**Metabolites in intestinal contents of Yellow River carp (Cyprinus carpio) on a basal diet, positive ion mode**

These are intestinal contents from Yellow River carp fed a standard basal diet, with no gut microbiota transplanted from other fish. They acted as the control group in an experiment on whether microbiota from faba bean-fed donors improves carp muscle quality. Metabolites were extracted in cold methanol and measured by untargeted liquid chromatography–mass spectrometry in positive ion mode.

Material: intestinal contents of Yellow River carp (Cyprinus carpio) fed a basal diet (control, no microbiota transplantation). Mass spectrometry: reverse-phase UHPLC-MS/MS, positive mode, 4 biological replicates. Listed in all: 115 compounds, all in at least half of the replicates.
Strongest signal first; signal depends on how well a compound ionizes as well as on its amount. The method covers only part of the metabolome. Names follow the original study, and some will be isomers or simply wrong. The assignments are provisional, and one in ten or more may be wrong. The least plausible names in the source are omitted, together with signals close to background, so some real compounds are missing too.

- Phenylalanine
- Tyrosine
- Glutathione
- Methionine
- Nicotinamide
- Tryptophan
- Valine
- Creatine
- Glutamic acid
- Proline
- Lysine
- AMP
- Arginine
- Inosine
- Choline
- Threonine
- Phosphocholine
- GMP
- gamma-Glu-Leu
- Carnitine
- LPC 22:6
- N6,N6,N6-Trimethyllysine
- Betaine
- Uracil
- Citrulline
- Pantothenic acid
- Dihomo-gamma-linolenic acid
- MG 18:1
- Aspartic acid
- Docosapentaenoic acid
- UMP
- LPE 18:1
- Sphingosine
- Guanosine
- Nicotinic acid
- N-Acetylglucosamine
- Phosphoethanolamine
- Cysteine
- Leu-Pro
- CMP
- Asparagine
- Adrenic acid
- MG 16:0
- Glutamine
- Cytidine
- N6-Acetyllysine
- Methionine sulfoxide
- Trehalose
- Pro-Leu
- N-Acetylneuraminic acid
- Pro-Gly
- CAR 2:0
- Adenosine
- S-Adenosylhomocysteine
- Sphinganine
- Asp-Glu
- Val-Pro
- 3-Ureidopropionic acid
- LPE 18:0
- Riboflavin
- 4-Acetamidobutanoic acid
- Gly-Leu
- CAR 16:0
- Cystathionine
- Ala-Ala
- Glycerol 3-phosphate
- Leu-Ala
- CAR 18:1
- Gly-Tyr
- ADP
- N-Acetylhistidine
- CAR 3:0
- Xanthine
- FMN
- gamma-Glu-Glu
- Asp-Phe
- Carnosine
- Thymine
- GDP
- 2-Oxoglutaric acid
- Val-Phe
- 4-Pyridoxic acid
- Glu-Gln
- CAR 20:4
- N-Acetylaspartic acid
- Bilirubin
- Ornithine
- LPC 14:0
- Deoxycytidine
- LPE 16:1
- Spermine
- Glucose 1-phosphate
- CAR 18:2
- Palmitoylethanolamide
- Tyramine
- GABA
- dAMP
- Gly-Phe
- 5'-Methylthioadenosine
- CAR 18:0
- Raffinose
- CAR 16:1
- Ala-Trp
- Deoxyinosine
- Phe-Phe
- Allantoin
- Hypotaurine
- NMN
- Ala-Lys
- Deoxyadenosine
- CAR 22:6
- Biliverdin
- CAR 8:0
- N2,N2-Dimethylguanosine
- Gluconic acid

Free amino acids lead the list, with phenylalanine, tyrosine, methionine, tryptophan and valine near the top, as expected where dietary protein is being digested. Glutathione, creatine, nicotinamide and a range of short dipeptides and acylcarnitines are also among the detected compounds. Raffinose is probably a plant oligosaccharide from the feed.